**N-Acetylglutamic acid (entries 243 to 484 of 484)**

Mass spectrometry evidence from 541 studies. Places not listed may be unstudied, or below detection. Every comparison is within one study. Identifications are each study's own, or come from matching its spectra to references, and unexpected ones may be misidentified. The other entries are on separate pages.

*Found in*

• visceral white adipose tissue (Mus musculus) — 1 study
• bone marrow-derived macrophages (Mus musculus) — 1 study
• embryonic stem cells (Mus musculus) — 1 study
• prostate (Mus musculus) — 1 study
• fetal serum (Mus musculus) — 1 study
• urine (Mus musculus) — 1 study
• striatum (Mus musculus) — 1 study
• bone marrow stromal cells (Mus musculus) — 1 study
• bone marrow monocytes (Mus musculus) — 1 study
• cultured cells (Mycobacterium tuberculosis) — 1 study
• leaf (Nicotiana benthamiana) — 1 study
• leaf (Nicotiana tabacum with Bacillus velezensis) — 1 study
• leaf (Nicotiana tabacum) — 1 study
• root (Nicotiana tabacum) — 1 study
• cultured cells (Nostoc sp.) — 1 study
• developing grain (Oryza sativa) — 1 study
• seed (Oryza sativa) — 1 study
• rumen fluid (Ovis aries) — 1 study
• colonic contents (Ovis aries) — 1 study
• feces (Ovis aries) — 1 study
• rumen contents (Ovis aries) — 1 study
• milk (Ovis aries) — 1 study
• rhizome (Paris fargesii) — 1 study
• rhizome (Paris forrestii) — 1 study
• rhizome (Paris polyphylla) — 1 study
• rhizome (Paris polyphylla var. yunnanensis) — 1 study
• cultured cells (Pasteurella multocida) — 1 study
• cultured cells (Pelagibacterales bacterium LSUCC0261) — 1 study
• leaf (Pisum sativum) — 1 study
• leaf (Populus deltoides) — 1 study
• phloem (Populus deltoides) — 1 study
• cultured cells (Prochlorococcus marinus) — 1 study
• root (Prunus mume with Prunus persica) — 1 study
• root (Prunus mume) — 1 study
• cultured cells (Prymnesium polylepis) — 1 study
• cultured cells (Pseudomonas aeruginosa) — 1 study
• cultured cells (Pseudomonas protegens) — 1 study
• cultured cells (Pseudomonas umsongensis) — 1 study
• esophagus (Rattus norvegicus) — 1 study
• colon (Rattus norvegicus) — 1 study
• intestinal contents (Rattus norvegicus) — 1 study
• urine (Rattus norvegicus) — 1 study
• feces (Rhinolophus ferrumequinum) — 1 study
• cultured cells (Roseovarius nubinhibens) — 1 study
• cultured cells (Ruegeria pomeroyi) — 1 study
• flower (Salix songarica) — 1 study
• leaf (Salix songarica) — 1 study
• cultured cells (Schizosaccharomyces pombe) — 1 study
• shoot (Secale cereale) — 1 study
• intestinal contents (Siniperca chuatsi) — 1 study
• leaf (Solanum lycopersicum) — 1 study
• root tip (Solanum lycopersicum) — 1 study
• leaf (Solanum tuberosum) — 1 study
• seed (Sorghum bicolor) — 1 study
• cultured cells (Streptomyces ambofaciens) — 1 study
• cultured cells (Streptomyces clavuligerus) — 1 study
• cultured cells (Streptomyces coelicolor) — 1 study
• cultured cells (Streptomyces virginiae) — 1 study
• cultured cells (Sulfitobacter sp.) — 1 study
• Sertoli cells (Sus scrofa) — 1 study
• cervix (Sus scrofa) — 1 study
• endometrium (Sus scrofa) — 1 study
• colon contents (Sus scrofa) — 1 study
• heart (Sus scrofa) — 1 study
• ileum (Sus scrofa) — 1 study
• jejunal contents (Sus scrofa) — 1 study
• cultured cells (Synechococcus sp.) — 1 study
• feces (Taeniopygia guttata) — 1 study
• pupa (Telenomus remus) — 1 study
• feces (Trachemys scripta elegans) — 1 study
• fruiting body (Tremella fuciformis) — 1 study
• leaf (Triticum aestivum) — 1 study
• seed (Vicia faba) — 1 study
• leaf (Zea mays) — 1 study
• fermented mung bean sour liquid (microbial community with Vigna radiata) — 1 study
• pasture forage (microbial community) — 1 study
• compost (microbial community) — 1 study
• aerobic granular sludge (microbial community) — 1 study
• cultured cells (microbial community) — 1 study
• enrichment culture (microbial community) — 1 study
• agricultural soil (microbial community) — 1 study
• compost (microbial community with Agaricus bisporus) — 1 study
• supragingival dental plaque (microbial community with Homo sapiens) — 1 study
• stinky tofu brine (microbial community with Glycine max) — 1 study
• lake water (microbial community) — 1 study

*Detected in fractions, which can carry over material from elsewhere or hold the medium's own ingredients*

• cultured cells, culture medium (Enterococcus faecalis) — 2 studies
• cultured cells, culture medium (Pseudarthrobacter oxydans) — 2 studies
• cultured cells, culture medium (Saccharomyces cerevisiae) — 2 studies
• cultured cells, culture medium (Akkermansia muciniphila) — 1 study
• cultured cells, culture medium (Aspergillus fumigatus) — 1 study
• cultured cells, culture medium (Bacillus sp. HC-1) — 1 study
• cultured cells, extracellular vesicles (Bacillus subtilis) — 1 study
• cultured cells, culture medium (Bacillus subtilis) — 1 study
• cultured cells, culture medium (Enterococcus faecium) — 1 study
• cultured cells, outer membrane vesicles (Escherichia coli) — 1 study
• culture medium (Escherichia coli) — 1 study
• cultured cells, culture medium (Gardnerella vaginalis) — 1 study
• cultured cells, culture medium (Gordonia sp. HAEJ-1) — 1 study
• seawater, dissolved metabolites (Gorgonia ventalina) — 1 study
• urine, extracellular vesicles (Homo sapiens) — 1 study
• Ect1/E6E7 cells, culture medium (Homo sapiens) — 1 study
• Ect1/E6E7 cells, culture medium (Homo sapiens with Gardnerella vaginalis) — 1 study
• Ect1/E6E7 cells, culture medium (Homo sapiens with Lactobacillus crispatus) — 1 study
• End1/E6E7 cells, culture medium (Homo sapiens with Gardnerella vaginalis) — 1 study
• VK2/E6E7 cells, culture medium (Homo sapiens) — 1 study
• VK2/E6E7 cells, culture medium (Homo sapiens with Gardnerella vaginalis) — 1 study
• VK2/E6E7 cells, culture medium (Homo sapiens with Lactobacillus crispatus) — 1 study
• gastric cancer organoids, culture medium (Homo sapiens) — 1 study
• Caco-2 cells, culture medium (Homo sapiens) — 1 study
• red blood cells, erythrocytes (Homo sapiens) — 1 study
• cultured cells, culture medium (Klebsiella aerogenes) — 1 study
• cultured cells, culture medium (Leucobacter sp. HA-1 with Bacillus sp. HC-1) — 1 study
• cultured cells, culture medium (Leucobacter sp. HA-1 with Gordonia sp. HAEJ-1) — 1 study
• cultured cells, culture medium (Limosilactobacillus fermentum) — 1 study
• cultured cells, culture medium (Micromonas pusilla) — 1 study
• cultured cells, culture medium (Morganella morganii) — 1 study
• proximal colon, mucus (Mus musculus) — 1 study
• mid colon, mucus (Mus musculus) — 1 study
• MSIE cells, culture medium (Mus musculus) — 1 study
• root, root exudates (Musa acuminata) — 1 study
• seawater, dissolved metabolites (Porites astreoides) — 1 study
• cultured cells, culture medium (Proteus mirabilis) — 1 study
• cultured cells, culture medium (Providencia stuartii) — 1 study
• cultured cells, culture medium (Rhizopus microsporus) — 1 study
• cultured cells, culture medium (Ruegeria pomeroyi) — 1 study
• cultured cells, culture medium (Saccharomyces cerevisiae with Weissella confusa) — 1 study
• cultured cells, culture medium (Sphingomonas montis) — 1 study
• cultured cells, culture medium (Staphylococcus aureus) — 1 study
• cultured cells, culture medium (Staphylococcus epidermidis) — 1 study
• cultured cells, culture medium (Staphylococcus saprophyticus) — 1 study
• cultured cells, culture medium (Streptomyces sp. HU2014) — 1 study
• cultured cells, culture medium (Synechococcus elongatus) — 1 study
• cultured cells, culture medium (Weissella confusa) — 1 study
• cultured cells, culture medium (microbial community) — 1 study
• coral reef seawater, dissolved organic matter (microbial community) — 1 study
• gut microbiome culture, culture medium (microbial community) — 1 study
• hydrothermal vent fluid, dissolved organic matter (microbial community) — 1 study
• biological soil crust, soil water (microbial community) — 1 study

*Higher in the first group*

• blood plasma of mice | lysine-restricted vs normal-lysine diet, both high-fat | 1.6-fold (n=7)
• EDTA blood plasma of adults | transplant recipients at acute GvHD onset vs healthy sibling donors | 1.5-fold (n=12)
• blood serum of 13-day-old neonatal mice | experimental NEC vs healthy control | 7-fold (n=4)
• cecal content of 7-week-old female C57BL/6 mice | Charles River (hyperparasitemia-susceptible) vs Jackson (resistant) vendor mice | 1.6-fold (n=6)
• human ciPTEC-14.4 conditionally immortalized proximal tubule epithelial cells | serum-free medium (24 h) vs serum-containing medium | 3-fold (n=6)
• colon tissue of male C57BL/6 mice | DSS-induced colitis vs healthy control | 4.2-fold (n=6)
• colon tissue of male C57BL/6J mice | 14 Gy abdominal irradiation (3.5 days) vs sham irradiation | 5.3-fold (n=6)
• culture supernatant of 1/10 LB medium supplemented with Gordonia sp. HAEJ-1 cell-lysate supernatant | Leucobacter sp. HA-1 grown vs uninoculated, in medium with Gordonia sp. HAEJ-1 lysate | 1.8-fold (n=3)
• cells of the marine bacterium Roseovarius nubinhibens ISM grown in marine basal medium | 4-hydroxybenzoate vs pyruvate as sole carbon source | 1.6-fold (n=6)
• conditioned MRS culture medium of Limosilactobacillus fermentum strain M5e grown anaerobically | 6400 µmol/L uric acid (48 h) vs plain MRS medium | 3.6-fold (n=3)
• cells of Klebsiella pneumoniae clinical isolate KPC2 vs cells of Klebsiella pneumoniae clinical isolate AJ218 | strain KPC2 vs strain AJ218, both in RPMI 1640 medium | 2.2-fold (n=6)
• Escherichia coli K-12 cells grown in shake flasks | fumarate vs glucose as carbon source | 1.8-fold (n=3)
• Escherichia coli K-12 cells grown in shake flasks | succinate vs glucose as carbon source | 1.7-fold (n=3)
• Escherichia coli K-12 cells grown in shake flasks | xylose vs glucose as carbon source | 1.7-fold (n=3)
• Streptococcus suis ATCC 700794 cells grown in Todd-Hewitt broth to exponential phase | tylosin-selected macrolide-resistant strain vs sensitive parent strain | 14-fold (n=6)
• dehulled developing grains from inferior spikelets of field-grown rice | elevated temperature vs ambient, inferior spikelets at 15 days after flowering | 4.5-fold (n=6)
• dehulled developing grains from superior spikelets of field-grown rice | elevated temperature vs ambient, superior spikelets at 15 days after flowering | 2.5-fold (n=6)
• culture supernatant of human Ect1/E6E7 ectocervical epithelial cells | live G. vaginalis (24 h) vs untreated | 8.2-fold (n=3)
• embryos of developing Juglans mandshurica fruit | 50 vs 30 days after pollination | 4.3-fold (n=3)
• embryos of developing Juglans mandshurica fruit | 70 vs 30 days after pollination | 1.8-fold (n=3)
• culture supernatant of human End1/E6E7 endocervical epithelial cells | live G. vaginalis (24 h) vs untreated | quantified only in Endo + G. vaginalis (n=3)
• culture supernatant of human End1/E6E7 endocervical epithelial cells | live L. crispatus (24 h) vs untreated | quantified only in Endo + L. crispatus (n=3)
• feces of male C57BL/6N mice | 1% mucin in drinking water (1 month) vs normal water | 1.6-fold (n=5)
• feces of male C57BL/6 mice | doxorubicin (5 mg/kg weekly, 5 weeks) vs saline | 2.6-fold (n=8)
• feces of gnotobiotic C57BL/6J mice | bacterial colonization vs germ-free, at 9 weeks | 13-fold (n=4)
• feces of gnotobiotic C57BL/6J mice | bacteria plus yeast colonization vs germ-free, at 9 weeks | 15-fold (n=4)
• feces of gnotobiotic C57BL/6J mice | bacteria plus yeasts vs yeasts alone, at 4 weeks | 15-fold (n=3)
• colon feces of adult male C57BL/6J mice | subarachnoid hemorrhage vs sham (24 h) | 1.6-fold (n=7)
• mung bean sour liquid, a traditionally fermented food | 24 h vs 1 h of fermentation | 1.7-fold (n=6)
• dehusked grain of Hassawi red rice (Oryza sativa) | hd4 mutant vs wild type | 1.9-fold (n=3)
• left ventricular myocardium of male C57BL/6J mice | myocardial ischemia-reperfusion (infarct border zone) vs sham | 1.5-fold (n=8)
• leaves of 5-6-week-old Arabidopsis thaliana plants | ino80 mutant vs wild type, 0 h after inoculation | 1.7-fold (n=6)
• leaves of 5-6-week-old Arabidopsis thaliana plants | ino80 mutant vs wild type, 12 h after Botrytis cinerea inoculation | 1.6-fold (n=6)
• leaves of Nicotiana benthamiana plants | 35S::sp-GhJAZ24 transgenic vs wild type | 3-fold (n=6)
• leaves of 2-month-old greenhouse-grown Amaranthus caudatus plants | cultivar Emerald Tassels vs Coral Fountain | 1.8-fold (n=3)
• liver of male C57BL/6J mice | carbon tetrachloride-induced acute liver injury vs olive oil control | 1.7-fold (n=7)
• liver of adult male wild toad-headed lizards (Phrynocephalus vlangalii) | high altitude (4250 m) vs low altitude (2960 m) population | 1.8-fold (n=10)
• lung tissue of mice | LPS-induced acute lung injury vs PBS | 1.9-fold (n=10)
• lyophilized dairy products made from cow's milk | yogurt (fermented) vs non-fermented milk | 21-fold (n=5)
• immortalized mouse small intestinal epithelial (MSIE) cells | 2 mM butyrate (2 days) vs untreated | 2.9-fold (n=4)
• human NCI-H2452 pleural mesothelioma cells | NF2 knockout vs control sgRNA | 1.9-fold (n=6)
• needles of mature Cryptomeria fortunei trees | winter vs summer | 2.9-fold (n=3)
• human Ramos Burkitt lymphoma cells | oligomycin (1 µM overnight) vs untreated, wild type | 1.7-fold (n=4)
• root graft interface of Prunus mume 'Longyan' grafted plants | Prunus mume rootstock vs Prunus persica rootstock | 1.8-fold (n=6)
• developing seeds of Vicia faba | 45 vs 30 days after anthesis, grain cultivar QiDou No.2 | 37-fold (n=6)
• developing seeds of Vicia faba | 45 vs 30 days after anthesis, vegetable cultivar TongCanXian No.7 | 58-fold (n=6)
• developing seeds (R6 stage) of field-grown Glycine max | high-oil cultivar Liaodou 90 vs high-protein cultivar Liaodou 84 | 2.9-fold (n=6)
• developing grains of Oryza sativa japonica cv. Nipponbare vs developing grains of Oryza sativa indica cv. 9311 | japonica cv. Nipponbare vs indica cv. 9311, both at 14 days after flowering | 2.9-fold (n=4)
• mature grains of Amaranthus cruentus | cultivar Hopi Red Dye vs Golden Giant | 2-fold (n=3)
• skin biopsies from the lower leg of older human adults | acute wound edge day 7 vs unwounded skin | 1.6-fold (n=13)
• skin biopsies from the lower leg of older human adults | chronic venous ulcer edge vs unwounded skin | 4-fold (n=9)
• Changsha stinky tofu fermentation brine | 15 days vs 0 days of fermentation | 1.6-fold (n=6)
• Changsha stinky tofu fermentation brine | 30 days vs 0 days of fermentation | 4.8-fold (n=6)
• Changsha stinky tofu fermentation brine | 45 days vs 0 days of fermentation | 3.8-fold (n=6)
• Changsha stinky tofu fermentation brine | 60 days vs 0 days of fermentation | 1.8-fold (n=6)
• culture supernatant of human THP-1 monocytic cells | live G. vaginalis vs untreated | 88-fold (n=3)
• tubers of 'Tiegun' yam (Dioscorea polystachya) | 120 vs 90 days after planting | 1.9-fold (n=6)
• tubers of 'Tiegun' yam (Dioscorea polystachya) | 150 vs 90 days after planting | 1.9-fold (n=6)
• tubers of 'Tiegun' yam (Dioscorea polystachya) | 180 vs 90 days after planting | 1.8-fold (n=6)
• culture supernatant of human VK2/E6E7 vaginal epithelial cells | live G. vaginalis (24 h) vs untreated | 4.3-fold (n=3)
• bodies (thorax and abdomen) of adult male Drosophila melanogaster (w1118CS) | high sugar diet (7 days) vs control diet, both fasted | 1.7-fold (n=5)

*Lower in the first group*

• blood serum of 13-day-old neonatal mice | B. infantis YLGB-1496 low dose vs saline, both with experimental NEC | 6.4-fold (n=4)
• cecal contents of male C57BL/6J mice | high-fat diet vs normal chow, both under normal light/dark cycle | 2.3-fold (n=6)
• cultured cells of the coccolithophore Gephyrocapsa oceanica RCC1303 | nitrogen stress vs nutrient replete | 5.1-fold (n=3)
• cultured cells of the coccolithophore Gephyrocapsa oceanica RCC1303 | phosphorus stress vs nutrient replete | 2.1-fold (n=3)
• cultured cells of the raphidophyte Heterosigma akashiwo CCMP2393 | nitrogen stress vs nutrient replete | 96-fold (n=3)
• Escherichia coli K-12 cells grown in shake flasks | fructose vs glucose as carbon source | 1.9-fold (n=3)
• Escherichia coli K-12 cells grown in shake flasks | glycerol vs glucose as carbon source | 1.8-fold (n=3)
• Escherichia coli K-12 cells grown in shake flasks | pyruvate vs glucose as carbon source | 1.7-fold (n=3)
• Saccharomyces cerevisiae FY1679 cells from chemostat cultures | growth rate 0.2/h vs 0.1/h, both nitrogen-limited | 2.3-fold (n=3)
• definitive endoderm cells differentiated from human pluripotent stem cells vs human pluripotent stem cells | definitive endoderm vs pluripotent stem cells, wild type | 3-fold (n=8)
• feces of female C57BL/6J mice | oral live C. muridarum vs SPG control, day 7 | 1.9-fold (n=6)
• feces of female C57BL/6J mice | live vs heat-inactivated oral C. muridarum, day 7 | 1.8-fold (n=6)
• feces of mice | non-absorbable antibiotics vs saline, both after total lung irradiation | 1.9-fold (n=6)
• colonic feces of Sprague-Dawley rats | podophyllotoxin vs control | 3-fold (n=7)
• feces of adult C57BL/6J mice | DSS-induced colitis vs untreated control | 1.8-fold (n=8)
• feces of mice | high-fat diet vs control diet | 3.4-fold (n=3)
• feces of Gansu red deer (Cervus elaphus kansuensis) | wild vs captive red deer | 2.7-fold (n=6)
• feces of female C57BL/6J mice | antibiotic treatment vs untreated | 35-fold (n=8)
• hippocampus of male C57BL/6J mice | chronic unpredictable mild stress (4 weeks) vs unstressed control | 1.6-fold (n=6)
• intestinal contents of largemouth bass (Micropterus salmoides) | high-fat diet vs control diet | 5.2-fold (n=6)
• leaves of 2-month-old greenhouse-grown Amaranthus cruentus plants | cultivar Hopi Red Dye vs Golden Giant | 1.9-fold (n=3)
• leaves of field-grown Vitis vinifera 'Malvasia Fina' vines | esca scorched leaves vs healthy vines | 2.1-fold (n=6)
• leaves of field-grown Vitis vinifera 'Malvasia Fina' vines | esca scorched vs chlorotic leaves | 2.2-fold (n=6)
• youngest fully developed leaves of pea (Pisum sativum cv. Finale) plants grown under phosphate deficiency | 56 days (pod filling) vs 42 days (flowering), uninoculated | 4.5-fold (n=6)
• liver of 8-week-old Kunming mice | heat stress (39 °C, 10 h/day, 7 days) vs normal temperature, both with saline gavage | 3.6-fold (n=3)
• liver of young male C57BL/6J mice | 30% cellulose fiber diet vs regular diet | 1.5-fold (n=5)
• liver of mouse embryos in late gestation | embryonic day 19.5 vs 15.5 | 3.8-fold (n=6)
• liver of male C57BL/6J mice | Malus hupehensis leaf extract (1.68 g/kg, 10 days) vs saline, both with carbon tetrachloride-induced liver injury | 2.3-fold (n=7)
• pupae of the egg parasitoid Telenomus remus dissected from Spodoptera frugiperda host eggs | 2 °C vs 26 °C for 4 h | 1.7-fold (n=6)
• roots of Nicotiana tabacum plants grown in rhizoboxes | chemical plus bio-organic fertilizer vs chemical fertilizer alone | 1.6-fold (n=3)
• roots of Nicotiana tabacum plants grown in rhizoboxes | chemical plus organic fertilizer vs chemical fertilizer alone | 1.6-fold (n=3)
• developing grains of Sorghum bicolor 32 days after flowering | glutinous cultivar GJH1 vs non-glutinous cultivar BTx623 | 2-fold (n=3)
• developing grains of Oryza sativa indica cv. 9311 | 14 vs 7 days after flowering, cv. 9311 | 2-fold (n=4)
• developing grains of Oryza sativa japonica cv. Nipponbare | 42 vs 28 days after flowering, cv. Nipponbare | 2.4-fold (n=4)
• developing grains of Oryza sativa japonica cv. Nongken 58 | 42 vs 28 days after flowering, cv. Nongken 58 | 1.6-fold (n=4)
• developing grains of Oryza sativa indica cv. Qingfengai | 14 vs 7 days after flowering, cv. Qingfengai | 1.5-fold (n=4)
• developing grains of Oryza sativa indica cv. Qingfengai | 42 vs 28 days after flowering, cv. Qingfengai | 1.8-fold (n=4)
• seeds of Glycine max at late maturity (100 days) | high-protein low-oil substitution line vs Suinong14 | 2.1-fold (n=6)
• abdominal subcutaneous adipose tissue of C57BL/6J mice | high-fat diet vs normal diet, both with vehicle | 3.1-fold (n=6)

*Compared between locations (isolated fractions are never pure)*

• Oryza sativa developing grain | superior vs inferior spikelet grains, ambient, 15 days after flowering | 2.3-fold higher (n=6)
• Mus musculus | liver vs dorsal skin, both after ethanol alone | 3.9-fold higher (n=3)
• Populus deltoides | phloem vs leaf, untreated trees | 7.4-fold lower (n=3)
• Solanum lycopersicum | root tip vs leaf, control plants | 2.9-fold lower (n=6)